Positive-mode metabolites of net-collected Lake Taihu phytoplankton at 2:00 during a Microcystis bloom

Phytoplankton were collected at 2:00 from the surface of Meiliang Bay, Lake Taihu, during a Microcystis aeruginosa bloom using a 20 µm plankton net. The catch was extracted for untargeted LC-MS in positive ion mode.

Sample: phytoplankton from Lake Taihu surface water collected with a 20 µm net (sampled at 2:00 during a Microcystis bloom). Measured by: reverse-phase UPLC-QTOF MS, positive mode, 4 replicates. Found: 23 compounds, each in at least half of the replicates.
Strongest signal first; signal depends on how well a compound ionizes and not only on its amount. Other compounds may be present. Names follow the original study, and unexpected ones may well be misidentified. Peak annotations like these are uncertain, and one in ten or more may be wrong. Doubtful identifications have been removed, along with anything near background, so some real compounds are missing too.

rank,compound
1,LPG 16:0
2,DG 16:0_18:3
3,MG 16:0
4,DG 16:0_18:4
5,LPE 18:1
6,LPE 16:0
7,MG 18:0
8,LPG 18:1
9,LPG 16:1
10,Glutathione disulfide
11,Spermidine
12,Arginine
13,UMP
14,GMP
15,PG 16:0_18:1
16,Phenylalanine
17,Isoleucine
18,Guanosine
19,CMP
20,Pyroglutamic acid
21,Lysine
22,Histidine
23,Adenine

Lysophosphatidylglycerol 16:0 leads the list, ahead of diacylglycerols and MG 16:0. Phosphatidylglycerol is the main phospholipid of cyanobacterial and chloroplast thylakoid membranes.